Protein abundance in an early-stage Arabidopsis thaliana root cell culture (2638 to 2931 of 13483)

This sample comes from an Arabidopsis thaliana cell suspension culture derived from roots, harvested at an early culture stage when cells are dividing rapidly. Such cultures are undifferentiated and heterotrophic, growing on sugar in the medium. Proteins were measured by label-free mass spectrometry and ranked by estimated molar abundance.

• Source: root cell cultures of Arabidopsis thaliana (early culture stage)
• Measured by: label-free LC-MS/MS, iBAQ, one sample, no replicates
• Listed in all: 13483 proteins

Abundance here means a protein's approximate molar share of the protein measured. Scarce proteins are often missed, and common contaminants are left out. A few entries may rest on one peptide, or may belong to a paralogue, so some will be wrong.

gene	protein	abundance (ppm)
NUP50B	Nuclear pore complex protein NUP50B	59
At2g02050	NADH dehydrogenase [ubiquinone] 1 beta subcomplex subunit 7	59
At2g25670	(thale cress) hypothetical protein	59
GLCNAC1PUT2	UDP-N-acetylglucosamine diphosphorylase 2	59
At1g12650	rRNA biogenesis protein RRP36	59
EIF(ISO)4G1	Eukaryotic translation initiation factor isoform 4G-1	59
FAX2	Protein FATTY ACID EXPORT 2, chloroplastic	59
At5g57950	PDZ domain-containing protein	59
SBP1	Selenium-binding protein 1	59
CYB	Transmembrane emp24 domain-containing protein p24delta4	59
ML3	MD-2-related lipid-recognition protein 3	59
PP2A1	Serine/threonine-protein phosphatase PP2A-1 catalytic subunit	59
At4g14930	(thale cress) hypothetical protein	59
CSN2	COP9 signalosome complex subunit 2	59
SDN3	Small RNA degrading nuclease 3	58
ITPK4	Inositol 1,3,4-trisphosphate 5/6-kinase 4	58
RER2	Protein RETICULATA-RELATED 2, chloroplastic	58
ESP1		58
RD19C	Probable cysteine protease RD19C	58
At2g07360	Uncharacterized protein At2g07360	58
At4g28480	DNAJ heat shock family protein	58
RPS4D	Small ribosomal subunit protein eS4x	58
At5g03905	Iron-sulfur assembly protein IscA-like 2, mitochondrial	58
PHIP1	Phragmoplastin interacting protein 1	58
At1g19600	At1g19600	58
At5g58030	Trafficking protein particle complex subunit	58
DRT102	DNA damage-repair/toleration protein DRT102	58
At2g21640	Marker for oxidative stress response protein	58
TIF4A-3	Eukaryotic initiation factor 4A-3	58
At5g16870	peptidyl-tRNA hydrolase	58
AGD7	ADP-ribosylation factor GTPase-activating protein AGD7	58
RH10	DEAD-box ATP-dependent RNA helicase 10	58
SCI1	Style cell-cycle inhibitor 1	58
At2g18400	Putative ribosomal protein L6	58
VHA-c''1	V-type proton ATPase subunit c''1	58
TRS130	Trafficking protein particle complex II-specific subunit 130 homolog	58
CML20	Probable calcium-binding protein CML20	58
PP2AB1	Serine/threonine protein phosphatase 2A 55 kDa regulatory subunit B alpha isoform	58
At1g66070	Eukaryotic translation initiation factor 3 subunit J	58
At1g08220	AT1G08220-like protein	58
PIP1-3	Aquaporin PIP1-3	57
At2g36835	(thale cress) hypothetical protein	57
PRP38	Pre-mRNA-splicing factor 38	57
CPX1	Coproporphyrinogen-III oxidase 1, chloroplastic	57
AHA6	ATPase 6, plasma membrane-type	57
RH17	DEAD-box ATP-dependent RNA helicase 17	57
RBL	Protein RBL	57
OMA1	Mitochondrial metalloendopeptidase OMA1	57
S-ACP-DES1	Stearoyl-[acyl-carrier-protein] 9-desaturase 1, chloroplastic	57
CSU1	E3 ubiquitin-protein ligase CSU1	57
At2g20560	J domain-containing protein	57
GC6	Golgin candidate 6	57
At1g52600	Signal peptidase complex catalytic subunit SEC11	57
IYO	Transcriptional elongation regulator MINIYO	57
At5g48960	HAD-superfamily hydrolase, subfamily IG, 5'-nucleotidase	57
At3g57340	J domain-containing protein	57
CHR24	Protein CHROMATIN REMODELING 24	57
NHL2	NDR1/HIN1-like protein 2	57
AOX1C	Ubiquinol oxidase 1c, mitochondrial	57
At5g14540	AT5G14540 protein	57
At1g14060	(thale cress) hypothetical protein	57
PP2AA3	Serine/threonine-protein phosphatase 2A 65 kDa regulatory subunit A gamma isoform	57
At5g15910	NAD(P)-binding Rossmann-fold superfamily protein	57
RPL15	Large ribosomal subunit protein uL15c	57
At1g15470	Serine-threonine kinase receptor-associated protein	56
AP4M	AP-4 complex subunit mu	56
At1g79990	Coatomer subunit beta'-1	56
AT1G80620		56
ALDH22A1	Aldehyde dehydrogenase 22A1	56
PFK6	ATP-dependent 6-phosphofructokinase 6	56
DXO1	NAD-capped RNA hydrolase DXO1	56
GDP1	G-patch domain-containing protein 1	56
At2g16710	Iron-sulfur assembly protein IscA-like 1, mitochondrial	56
CPK5	Calcium-dependent protein kinase 5	56
AT5G48650		56
THA2	Probable low-specificity L-threonine aldolase 2	56
LUH	Transcriptional corepressor LEUNIG_HOMOLOG	56
RPL5	Large ribosomal subunit protein uL5c	56
At3g25150	AT3g25150/MJL12_9	56
At1g51410	NAD-dependent epimerase/dehydratase domain-containing protein	56
At1g09290	Uncharacterized protein At1g09290	56
At3g19950	E3 ubiquitin-protein ligase RING1-like	56
PHO1-H5	Phosphate transporter PHO1 homolog 5	56
MTR4	DExH-box ATP-dependent RNA helicase DExH9	56
HSBP	Heat shock factor-binding protein	56
PFD5	Prefoldin subunit 5	56
PHS1	Alpha-glucan phosphorylase 1	56
At2g38430	DUF7903 domain-containing protein	56
TFCA	Tubulin-folding cofactor A	56
SYNC3	Asparagine--tRNA ligase, cytoplasmic 3	56
AP1M2	AP-1 complex subunit mu-2	56
At1g60770	Large ribosomal subunit protein mL101 (rPPR4)	55
RD21A	Cysteine proteinase RD21A	55
At5g14710	(thale cress) hypothetical protein	55
AT5G51410		55
At2g45060	Alanine-tRNA ligase	55
At3g02740	Peptidase A1 domain-containing protein	55
NOP2B	26S rRNA (cytosine-C(5))-methyltransferase NOP2B	55
RBX1A	RING-box protein 1a	55
NUP85	Nuclear pore complex protein NUP85	55
AT1G61980		55
PSP	Phosphoserine phosphatase, chloroplastic	55
RPA1A	Replication protein A 70 kDa DNA-binding subunit A	55
GB210	Nuclear pore complex protein GP210	55
CUT1	3-ketoacyl-CoA synthase 6	55
ACO2	1-aminocyclopropane-1-carboxylate oxidase 2	55
TPLATE	Protein TPLATE	55
PETs	Polyprotein of EF-Ts, chloroplastic	55
CHMP1B	ESCRT-related protein CHMP1B	55
CDKC-2	Cyclin-dependent kinase C-2	55
GEM	GLABRA2 expression modulator	55
CML49	Probable calcium-binding protein CML49	55
At5g19860	Uncharacterized protein	55
RH24	DEAD-box ATP-dependent RNA helicase 24	54
RABA2C	Ras-related protein RABA2c	54
AT3G49990		54
At3g45190	SIT4 phosphatase-associated family protein	54
TUBA1	Tubulin alpha-1 chain	54
APY2	Apyrase 2	54
ATHB-9	Homeobox-leucine zipper protein ATHB-9	54
PFK7	ATP-dependent 6-phosphofructokinase 7	54
CYCLASE2	Cyclase-like protein 2	54
RH32	DEAD-box ATP-dependent RNA helicase 32	54
HSR4	Protein HYPER-SENSITIVITY-RELATED 4	54
OVA6	Proline--tRNA ligase, chloroplastic/mitochondrial	54
At5g14240	Uncharacterized protein At5g14240	54
HIR2	Hypersensitive-induced response protein 2	54
AIP1-2	Actin-interacting protein 1-2	54
At1g01800	NAD(P)-binding Rossmann-fold superfamily protein	54
FAB2	Stearoyl-[acyl-carrier-protein] 9-desaturase 7, chloroplastic	54
OEP24A	Outer envelope pore protein 24A, chloroplastic	54
CSD3	Superoxide dismutase [Cu-Zn] 3	54
LYSA1	Diaminopimelate decarboxylase 1, chloroplastic	54
XDH1	Xanthine dehydrogenase 1	54
SSL3	Protein STRICTOSIDINE SYNTHASE-LIKE 3	54
SH3P2	SH3 domain-containing protein 2	54
At1g51540	At1g51540	54
VCR	Varicose-related protein	54
AT3G11450		54
RANBPM	Ran-binding protein M homolog	54
CBP20	Nuclear cap-binding protein subunit 2	54
PCO1	Plant cysteine oxidase 1	54
At3g63000	NPL4-like protein 1	54
TOP2	DNA topoisomerase 2	54
DSPTP1B	Dual specificity protein phosphatase 1B	54
DDL	FHA domain-containing protein DDL	53
AT5G08450		53
At5g14790	TOG domain-containing protein	53
PSRP2	Small ribosomal subunit protein cS22	53
ARAC3	Rac-like GTP-binding protein ARAC3	53
At1g79260	Peroxynitrite isomerase Rv2717c	53
RS2Z32	Serine/arginine-rich splicing factor RS2Z32	53
CRWN4	Protein CROWDED NUCLEI 4	53
At1g56700	Peptidase C15, pyroglutamyl peptidase I-like protein	53
LCB1	Long chain base biosynthesis protein 1	53
IVD	Isovaleryl-CoA dehydrogenase, mitochondrial	53
At2g40780	Nucleic acid-binding, OB-fold-like protein	53
VSR1	Vacuolar-sorting receptor 1	53
At1g33680	KH domain-containing protein	53
PUX13	Plant UBX domain-containing protein 13	53
PCN	WD repeat-containing protein PCN	53
At4g36680	Small ribosomal subunit protein mL103 (rPPR7)	53
PIP1-2	Aquaporin PIP1-2	53
At5g45670	GDSL esterase/lipase At5g45670	53
At1g72880	AT1G72880 protein	53
At5g49555	Pyridine nucleotide-disulfide oxidoreductase domain-containing protein 2	53
ABCI20	ABC transporter I family member 20	53
At4g10280	(thale cress) hypothetical protein	53
At3g30841	Metalloenzyme domain-containing protein	53
PKL	CHD3-type chromatin-remodeling factor PICKLE	53
At5g53770	polynucleotide adenylyltransferase	53
AHL4	AT-hook motif nuclear-localized protein 4	53
At4g29360	Glucan endo-1,3-beta-glucosidase 12	53
SCPL29	Serine carboxypeptidase-like 29	53
GTS1	WD repeat-containing protein GTS1	53
BSK5	Serine/threonine-protein kinase BSK5	53
OXA1L	Mitochondrial inner membrane protein OXA1-like	52
DELTA-OAT	Ornithine aminotransferase, mitochondrial	52
At1g75560	CCHC-type domain-containing protein	52
COBL7	COBRA-like protein 7	52
ICP55	Intermediate cleaving peptidase 55, mitochondrial	52
ARAC6	Rac-like GTP-binding protein ARAC6	52
RPL31	Large ribosomal subunit protein bL31c	52
AAP19-1	AP-1 complex subunit sigma-1	52
IDH2	Isocitrate dehydrogenase [NAD] regulatory subunit 2, mitochondrial	52
At1g25510	Eukaryotic aspartyl protease family protein	52
MOS2	Protein MOS2	52
At5g19050	Uncharacterized protein	52
At1g23280	Protein MAK16 homolog	52
FTSZ1	Cell division protein FtsZ homolog 1, chloroplastic	52
TMN6	Transmembrane 9 superfamily member 6	52
ASHR2	Histone-lysine N-methyltransferase ASHR2	52
ASK4	SKP1-like protein 4	52
HSP70-8	Heat shock 70 kDa protein 8	52
TIM14-1	Mitochondrial import inner membrane translocase subunit TIM14-1	52
PVA22	Vesicle-associated protein 2-2	52
PDS5A	Sister chromatid cohesion protein PDS5 homolog A	52
PCMP-H66	Pentatricopeptide repeat-containing protein At2g15690, mitochondrial	52
AT5G39600		52
HON5		52
At2g37230	Large ribosomal subunit protein mL102 (rPPR5)	52
CIP1	COP1-interactive protein 1	52
At5g38640	Translation initiation factor eIF2B subunit delta	52
At1g70650	Uncharacterized protein	52
CSD2	Superoxide dismutase [Cu-Zn] 2, chloroplastic	52
CBSCBSPB3	CBS domain-containing protein CBSCBSPB3	51
PGDH2	D-3-phosphoglycerate dehydrogenase 2, chloroplastic	51
MLO1	MLO-like protein 1	51
GSTU7	Glutathione S-transferase U7	51
FDM1	Factor of DNA methylation 1	51
NUP54	Nuclear pore complex protein NUP54	51
At3g26760	Alcohol dehydrogenase-like protein	51
RH57	DEAD-box ATP-dependent RNA helicase 57	51
At5g61240	Cf-5 disease resistance protein-like	51
TMN2	Transmembrane 9 superfamily member 2	51
At4g16765	2-oxoglutarate (2OG) and Fe(II)-dependent oxygenase superfamily protein	51
At1g14010	Transmembrane emp24 domain-containing protein p24delta7	51
DEGP14	Putative protease Do-like 14	51
At5g25940	Nodulin-like protein	51
At5g26760	Putative RNA polymerase II subunit B1 CTD phosphatase RPAP2 homolog	51
KDSB	3-deoxy-manno-octulosonate cytidylyltransferase, mitochondrial	51
PBB2	Proteasome subunit beta type-7-B	51
RPI1	Probable ribose-5-phosphate isomerase 1	51
UBC3	Ubiquitin-conjugating enzyme E2 3	51
NTF2	Nuclear transport factor 2	51
COQ3	Ubiquinone biosynthesis O-methyltransferase, mitochondrial	51
ECA4	Calcium-transporting ATPase 4, endoplasmic reticulum-type	51
At3g62140	FAM192A/Fyv6 N-terminal domain-containing protein	50
RABA1B	Ras-related protein RABA1b	50
SCPL25	Serine carboxypeptidase-like 25	50
At1g75980	Single hybrid motif superfamily protein	50
OM64	Outer envelope protein 64, mitochondrial	50
At3g01160	Pre-rRNA-processing ESF1-like protein	50
AHL	3',5'-bisphosphate nucleotidase AHL	50
At2g19490	DNA repair protein recA homolog 3, mitochondrial	50
At1g12230	transaldolase	50
At2g41520	Uncharacterized protein At2g41520	50
UCH2	Ubiquitin carboxyl-terminal hydrolase 2	50
SMC2-1	Structural maintenance of chromosomes protein 2-1	50
IPUT1	Inositol phosphorylceramide glucuronosyltransferase 1	50
GPP1	(DL)-glycerol-3-phosphatase 1, mitochondrial	50
SEC8	Exocyst complex component SEC8	50
At5g63670	Transcription elongation factor SPT4 homolog 2	50
AHP3	Histidine-containing phosphotransfer protein 3	50
At2g44640	Expressed protein	50
AIG2LB	AIG2-like protein B	50
AT2G32090		50
AT2G34510		50
CLPP6	ATP-dependent Clp protease proteolytic subunit 6, chloroplastic	50
MURE	UDP-N-acetylmuramoyl-L-alanyl-D-glutamate--2,6-diaminopimelate ligase MurE homolog, chloroplastic	50
At4g34150	At4g34150	50
PATL2	Patellin-2	50
S-ACP-DES5	Stearoyl-[acyl-carrier-protein] 9-desaturase 5, chloroplastic	50
ECI2	Enoyl-CoA delta isomerase 2, peroxisomal	50
AHL6	AT-hook motif nuclear-localized protein 6	50
LARP6B	La-related protein 6B	50
ATP6-2	ATP synthase subunit a-2	50
At2g34300	Probable methyltransferase PMT25	50
At3g01590	glucose-6-phosphate 1-epimerase	50
At3g19740	P-loop containing nucleoside triphosphate hydrolases superfamily protein	50
PDIL1-5	Protein disulfide isomerase-like 1-5	50
At4g33930	Cupredoxin superfamily protein	50
ARC5	Dynamin-like protein ARC5	50
At4g26620	Sucrase-like protein	49
HSP90-3	Heat shock protein 90-3	49
OTU2	OVARIAN TUMOR DOMAIN-containing deubiquitinating enzyme 2	49
LSM5	Sm-like protein LSM5	49
CJD1	Protein CHLOROPLAST J-LIKE DOMAIN 1, chloroplastic	49
At1g11360	UspA domain-containing protein	49
JAL34	Jacalin-related lectin 34	49
At1g48200	At1g48200	49
DJ1B	Protein DJ-1 homolog B	49
MVD2	Diphosphomevalonate decarboxylase MVD2, peroxisomal	49
DOT2	SART-1 family protein DOT2	49
CHY1	3-hydroxyisobutyryl-CoA hydrolase 1	49
At4g21570	Organic solute transporter ostalpha protein (DUF300)	49
AT4G29520		49
At5g19680	Protein phosphatase 1 regulatory inhibitor subunit PPP1R7 homolog	49
ENODL17	Early nodulin-like protein 17	49
NIH	DExH-box ATP-dependent RNA helicase DExH2	49
CALS9	Callose synthase 9	49
AVPL1	Pyrophosphate-energized membrane proton pump 2	49
PAP26	Bifunctional purple acid phosphatase 26	49
At4g16180	Uncharacterized protein	49
At1g73620	Pathogenesis-related thaumatin superfamily protein	49
HDA6	Histone deacetylase 6	49
At2g28430	At2g28430/T1B3.5	49
LARP1C	La-related protein 1C	49
GDPDL4	Glycerophosphodiester phosphodiesterase GDPDL4	49
At1g51560	CREG-like beta-barrel domain-containing protein	49
KINB2	SNF1-related protein kinase regulatory subunit beta-2	49
HDA5	Histone deacetylase 5	49
At1g68680	At1g68680	49
GAPC2	Glyceraldehyde-3-phosphate dehydrogenase GAPC2, cytosolic	49